Metabolites identified in aged maize (Zea mays) seeds with and without ultrasound priming

Aged maize seeds, which germinate poorly especially under stress, were given a 40-second ultrasonic treatment or left untreated and then germinated under normal or stress conditions. Ultrasound priming is thought to crack and perforate the seed coat, speeding water uptake. Seed extracts were surveyed by untargeted liquid chromatography–mass spectrometry, and this page lists compounds identified across all samples together, without amounts.

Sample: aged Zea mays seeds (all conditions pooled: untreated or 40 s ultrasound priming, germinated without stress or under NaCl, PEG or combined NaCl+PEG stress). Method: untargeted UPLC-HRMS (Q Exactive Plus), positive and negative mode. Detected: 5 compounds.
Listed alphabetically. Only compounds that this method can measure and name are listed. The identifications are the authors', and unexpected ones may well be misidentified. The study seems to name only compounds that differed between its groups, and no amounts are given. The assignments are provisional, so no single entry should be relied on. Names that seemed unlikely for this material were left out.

- Adenosine
- Anthranilic acid
- Glutamic acid
- Leucine
- Proline

The identified compounds are mostly central nitrogen metabolites: the amino acids glutamic acid, leucine and proline, the nucleoside adenosine, and anthranilic acid, a precursor of tryptophan. Proline is a well-known osmoprotectant in plants under drought and salt stress.